# Named metabolites in flowers of Peucedanum praeruptorum

Fully opened flowers of the medicinal Apiaceae herb Peucedanum praeruptorum were collected from garden-grown plants. They were extracted in methanol and profiled by untargeted liquid chromatography–mass spectrometry in positive ion mode, with names from spectral library matching. Signal intensity reflects ionization efficiency as well as amount.

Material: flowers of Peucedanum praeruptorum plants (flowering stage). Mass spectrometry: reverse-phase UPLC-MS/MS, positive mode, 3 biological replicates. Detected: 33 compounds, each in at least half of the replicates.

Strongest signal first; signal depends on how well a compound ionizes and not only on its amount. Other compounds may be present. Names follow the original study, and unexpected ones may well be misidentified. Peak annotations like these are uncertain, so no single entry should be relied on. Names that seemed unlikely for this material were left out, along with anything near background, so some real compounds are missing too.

* Adenosine
* Psoralen
* Isoleucine
* Pro-Leu
* Columbianetin
* Guanine
* 5'-Methylthioadenosine
* Marmesin
* Adenine
* Pipecolic acid
* Syringic acid
* Methionine
* Arginine
* Val-Pro
* 4-Hydroxycinnamic acid
* Deoxyadenosine
* 2-Aminoadipic acid
* Ferulic acid
* Trigonelline
* Histidine
* Peucedanol
* Spermidine
* 3,4-Dihydroxybenzaldehyde
* Rutin
* Sinapic acid
* AMP
* Glutathione disulfide
* Skimmin
* FMN
* Inosine
* Thymidine
* 7-Demethylsuberosin
* alpha-Linolenic acid

After adenosine, the strongest named signals include psoralen, columbianetin and marmesin. This shows that furanocoumarin-type compounds are not confined to the root.